== Methyl oleate ==

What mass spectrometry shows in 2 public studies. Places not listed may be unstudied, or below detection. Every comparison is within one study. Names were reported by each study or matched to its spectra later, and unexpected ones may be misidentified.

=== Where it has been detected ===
- sebum (Homo sapiens) | 1 study

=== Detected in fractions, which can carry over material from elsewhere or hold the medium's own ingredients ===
- adipocytes, culture medium (Mus musculus) | 1 study

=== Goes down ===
- Zeb1 overexpression vs control, in adipocytes after co-culture with breast cancer cells, in culture medium of mouse 3T3-derived cancer-associated adipocytes previously co-cultured with EO771 breast cancer cells: 2.1-fold (n=6)
- Zeb1 overexpression vs control, in culture medium of mouse 3T3-derived adipocytes previously co-cultured with EO771 breast cancer cells: 2.1-fold (n=3)
- Zeb1 overexpression vs control, both with A939572, in culture medium of mouse 3T3-derived adipocytes previously co-cultured with EO771 breast cancer cells: 2-fold (n=3)